== DG 16:1_20:4 ==

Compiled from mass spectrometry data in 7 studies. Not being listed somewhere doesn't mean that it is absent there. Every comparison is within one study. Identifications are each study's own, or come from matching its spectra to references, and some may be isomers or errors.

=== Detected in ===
blood plasma (Homo sapiens) — 3 studies
blood serum (Mus musculus) — 2 studies
EO771 cells (Mus musculus) — 1 study
liver (Mus musculus) — 1 study
blubber (Tursiops truncatus) — 1 study

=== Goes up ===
transplant recipients without GVHD (day 90) vs healthy sibling donors — human EDTA blood plasma from adults in HLA-identical sibling stem cell transplant pairs — 1.8-fold (n=30)
transplant recipients at acute GVHD onset vs healthy sibling donors — human EDTA blood plasma from adults in HLA-identical sibling stem cell transplant pairs — 1.6-fold (n=26)
palmitoleic acid (5 µM, 2 days) vs DMSO — mouse EO771 breast cancer cells — 2.2-fold (n=3)

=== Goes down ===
high-fat diet vs standard diet, wild type — liver of adult male C57BL/6J mice — 6.6-fold (n=5)
high-fat diet vs standard diet, NQO1 transgenic — liver of adult male C57BL/6J mice — 3.5-fold (n=5)